5-Aminolevulinic acid

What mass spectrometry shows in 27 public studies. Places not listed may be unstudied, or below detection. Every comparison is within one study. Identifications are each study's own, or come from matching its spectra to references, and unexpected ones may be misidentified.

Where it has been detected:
* feces (Homo sapiens) [3 studies]
* blood plasma (Homo sapiens) [2 studies]
* feces (Mus musculus) [2 studies]
* liver (Mus musculus) [2 studies]
* cultured cells (Candida albicans) [1 study]
* cultured cells (Chlamydomonas reinhardtii) [1 study]
* head (Drosophila melanogaster) [1 study]
* cultured cells (Escherichia coli) [1 study]
* HEK293 cells (Homo sapiens) [1 study]
* blood serum (Homo sapiens) [1 study]
* U2OS cells (Homo sapiens) [1 study]
* cultured cells (Komagataella phaffii) [1 study]
* hepatocellular carcinoma (Mus musculus) [1 study]
* blood plasma (Mus musculus) [1 study]
* cultured cells (Mycolicibacterium smegmatis) [1 study]
* cultured cells (Prochlorococcus marinus) [1 study]
* liver (Rattus norvegicus) [1 study]
* cultured cells (Saccharomyces cerevisiae) [1 study]
* cultured cells (Staphylococcus aureus) [1 study]
* cultured cells (Streptomyces virginiae) [1 study]
* cultured cells (Synechococcus sp.) [1 study]
* mycelium (Verticillium dahliae) [1 study]

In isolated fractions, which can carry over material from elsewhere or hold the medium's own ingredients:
* cultured cells, outer membrane vesicles (Escherichia coli) [1 study]
* synthetic bacterial community culture, culture medium (microbial community) [1 study]

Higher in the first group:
* inflammatory bowel disease vs healthy controls [human feces]: 2.8x (n=43)
* intermittent fasting vs control [liver tissue of mice with MAFLD-associated hepatocellular carcinoma]: 1.6x (n=5)

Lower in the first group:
* atg1Δ vs ATG1-complemented, 72 h after inoculation [Candida albicans cells grown in YPD batch culture]: 67x (n=3)
* 48 h vs 24 h after inoculation (after glucose depletion), ATG1-complemented strain [Candida albicans cells grown in YPD batch culture]: 200x (n=3)